# PC O-36:6

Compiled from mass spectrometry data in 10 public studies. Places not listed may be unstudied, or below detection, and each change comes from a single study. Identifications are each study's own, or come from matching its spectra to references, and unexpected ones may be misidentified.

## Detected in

blood serum (Homo sapiens) | 2 studies
colorectal tumor (Homo sapiens) | 1 study
neuroblastoma PDX-derived organoid cells (Homo sapiens) | 1 study
esophageal squamous cell carcinoma cells (Homo sapiens) | 1 study
gastrocnemius muscle (Mus musculus) | 1 study
heart (Mus musculus) | 1 study
testis (Mus musculus) | 1 study
alveolar macrophages (Mus musculus) | 1 study
ovary (Mytilus edulis) | 1 study
testis (Mytilus edulis) | 1 study

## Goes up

chronic hepatitis B immune active phase vs healthy, in human blood serum: 1.6× (n=12)
Taz knockout vs wild type, both on control chow, in heart of mice: 1.6× (n=6)

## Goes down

nicotinamide riboside chow (8 weeks) vs control chow, Taz knockout, in heart of mice: 2.4× (n=6)